== Lipid changes with brown adipocyte-like differentiation of wild-type mouse C2C12 cells ==

C2C12 mouse myoblasts can be redirected toward a brown adipocyte-like fate with an adipogenic induction regimen. Brown adipocytes are rich in mitochondria and store fat as triacylglycerol. Wild-type cells differentiated for 96 h without added fatty acid were compared with undifferentiated cells by C30 reverse-phase LC-MS/MS lipidomics.

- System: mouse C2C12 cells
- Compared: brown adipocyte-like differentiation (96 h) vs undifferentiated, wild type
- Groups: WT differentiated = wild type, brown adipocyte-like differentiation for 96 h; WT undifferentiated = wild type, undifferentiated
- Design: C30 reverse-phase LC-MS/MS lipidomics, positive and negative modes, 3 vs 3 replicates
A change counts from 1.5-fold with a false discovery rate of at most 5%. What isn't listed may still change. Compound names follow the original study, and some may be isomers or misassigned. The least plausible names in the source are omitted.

Of 203 compounds tested, 27 were higher and 26 lower in “WT differentiated” than in “WT undifferentiated”.

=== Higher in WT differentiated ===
FA 20:2: 3.1-fold, 3/3 agree; TG 56:3: 3.1-fold, 3/3 agree; TG 58:7: 3-fold, 3/3 agree; CL 72:5: 2.9-fold, 3/3 agree; CL 70:5: 2.8-fold, 3/3 agree; CL 68:5: 2.5-fold, 3/3 agree; CL 68:4: 2.5-fold, 3/3 agree; PE 34:2: 2.5-fold, 3/3 agree; PC 34:2: 2.5-fold, 3/3 agree; DG 38:2: 2.4-fold, 3/3 agree; DG 32:1: 2.4-fold, 3/3 agree; PE P-34:2: 2.4-fold, 3/3 agree; PI 40:6: 2.3-fold, 3/3 agree; PI 36:1: 2.2-fold, 3/3 agree; DG 34:1: 2-fold, 3/3 agree; PI 40:4: 2-fold, 3/3 agree; PE 38:1: 1.9-fold, 3/3 agree; PI 38:6: 1.9-fold, 3/3 agree; TG 50:2: 1.9-fold, 3/3 agree; TG 56:2: 1.9-fold, 3/3 agree; CL 70:6: 1.9-fold, 3/3 agree; TG 58:8: 1.9-fold, 3/3 agree.
PE O-36:3: 1.7-fold, 3/3 agree; PE O-34:2: 1.7-fold, 3/3 agree; PS 34:2: 1.6-fold, 3/3 agree; PE 32:1: 1.6-fold, 3/3 agree; FA 18:1: 1.5-fold, 3/3 agree.

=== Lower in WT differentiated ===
FA 22:6: 2.8-fold, 3/3 agree; LPG 18:1: 2.6-fold, 3/3 agree; LPC 15:0: 2.5-fold, 3/3 agree; HexCer 34:1;O2: 2.4-fold, 3/3 agree; LPC 22:6: 2.3-fold, 3/3 agree; FA 22:5: 2.3-fold, 3/3 agree; LPC 22:5: 2.3-fold, 3/3 agree; PE O-40:5: 2.2-fold, 3/3 agree; LPE 22:5: 2-fold, 3/3 agree; FA 18:3: 2-fold, 3/3 agree; TG 56:5: 1.9-fold, 3/3 agree.
TG 54:4: 1.9-fold, 3/3 agree; TG 56:8: 1.9-fold, 3/3 agree; PE O-38:4: 1.8-fold, 3/3 agree; LPE 22:6: 1.8-fold, 3/3 agree; LPC 14:0: 1.7-fold, 3/3 agree; PC 40:5: 1.7-fold, 3/3 agree; PS 40:5: 1.7-fold, 3/3 agree; PE 40:5: 1.7-fold, 3/3 agree; PC 40:6: 1.6-fold, 3/3 agree; LPC 20:4: 1.6-fold, 3/3 agree; PS 40:6: 1.6-fold, 3/3 agree.
LPC 17:0: 1.6-fold, 3/3 agree; LPS 18:0: 1.5-fold, 3/3 agree; LPE 18:2: 1.5-fold, 3/3 agree; PE O-38:5: 1.5-fold, 3/3 agree.

Several cardiolipins (CL 68:4, 68:5, 70:5, 72:5), the signature lipid of the inner mitochondrial membrane, rise together, as do some triacylglycerols and diacylglycerols, fitting mitochondrial and lipid-storage expansion. Lysophospholipids and free fatty acids with 22:5 and 22:6 chains fall.